Title: Sphingolipids identified in lipid extracts of mixed-stage Caenorhabditis elegans

Mixed-stage Caenorhabditis elegans were grown in liquid culture on Escherichia coli, separated from the bacteria and extracted for total lipids. Part of the extract was fractionated to deplete glycerolipids and glycerophospholipids, and the lipids were analysed by reversed-phase liquid chromatography with high-resolution tandem mass spectrometry. Nematode sphingolipids are unusual because they are built on a branched 17-carbon (C17iso) sphingoid base made from 13-methylmyristic acid and serine, rather than the 18-carbon base typical of mammals. Identifications rested on fragments characteristic of this base.

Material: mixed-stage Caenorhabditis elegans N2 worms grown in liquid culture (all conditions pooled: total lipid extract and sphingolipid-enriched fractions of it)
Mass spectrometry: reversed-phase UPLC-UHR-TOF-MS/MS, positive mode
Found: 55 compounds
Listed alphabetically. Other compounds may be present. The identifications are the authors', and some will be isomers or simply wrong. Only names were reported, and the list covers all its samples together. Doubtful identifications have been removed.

Cer 17:0;O2/21:0
Cer 17:0;O2/22:0
Cer 17:0;O2/22:0;O
Cer 17:0;O2/23:0
Cer 17:0;O2/25:0
Cer 17:0;O2/26:0
Cer 17:1;O2/16:0
Cer 17:1;O2/17:0
Cer 17:1;O2/18:0
Cer 17:1;O2/20:0
Cer 17:1;O2/20:0;O
Cer 17:1;O2/21:0
Cer 17:1;O2/21:0;O
Cer 17:1;O2/22:0
Cer 17:1;O2/22:0;O
Cer 17:1;O2/23:0
Cer 17:1;O2/23:0;O
Cer 17:1;O2/24:0
Cer 17:1;O2/24:0;O
Cer 17:1;O2/25:0
Cer 17:1;O2/26:0
Cer 17:1;O2/26:0;O
HexCer 17:1;O2/21:0;O
HexCer 17:1;O2/22:0;O
HexCer 17:1;O2/23:0;O
HexCer 17:1;O2/24:0;O
HexCer 17:1;O2/25:0;O
HexCer 17:1;O2/26:0;O
SM 33:0;O3
SM 33:1;O2
SM 33:1;O3
SM 34:1;O2
SM 35:0;O3
SM 35:1;O2
SM 35:1;O3
SM 37:0;O2
SM 37:1;O2
SM 37:1;O3
SM 38:0;O2
SM 38:1;O3
SM 39:0;O2
SM 39:1;O2
SM 39:1;O3
SM 40:0;O2
SM 40:1;O2
SM 41:0;O2
SM 41:1;O2
SM 41:1;O3
SM 42:0;O2
SM 42:1;O2
SM 43:0;O2
SM 43:1;O2
SM 43:1;O3
SM 44:1;O2
SM 44:1;O3

The ceramides mostly carry a monounsaturated 17-carbon sphingoid base (17:1;O2), with some saturated dihydro forms (17:0;O2). Their N-acyl chains are saturated and long to very long, from 16 to 26 carbons. Every hexosylceramide listed has an extra oxygen on its acyl chain, consistent with the 2-hydroxylated fatty acids known in worm sphingolipids, and the sphingomyelin totals fit a 17-carbon base paired with odd- and even-chain acyls.